**SM 38:0;O2**

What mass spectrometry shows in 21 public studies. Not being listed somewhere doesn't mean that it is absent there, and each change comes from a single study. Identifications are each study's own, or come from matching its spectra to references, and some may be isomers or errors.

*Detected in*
blood plasma (Homo sapiens): 6 studies
whole organism (Caenorhabditis elegans): 1 study
lung (Canis lupus familiaris): 1 study
lung (Canis lupus familiaris with Toxocara canis): 1 study
heart left ventricle (Homo sapiens): 1 study
DLD-1 cells (Homo sapiens): 1 study
breast milk (Homo sapiens): 1 study
Ramos cells (Homo sapiens): 1 study
feces (Homo sapiens): 1 study
blood serum (Homo sapiens): 1 study
blood serum (Mus musculus): 1 study
heart (Mus musculus): 1 study
embryonic stem cells (Mus musculus): 1 study
brown adipose tissue (Mus musculus): 1 study
kidney (Mus musculus): 1 study
brain (Mus musculus): 1 study
heart (Sus scrofa): 1 study

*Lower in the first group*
BCR knockout vs wild type, untreated — human Ramos Burkitt lymphoma cells — 2.3-fold (n=4)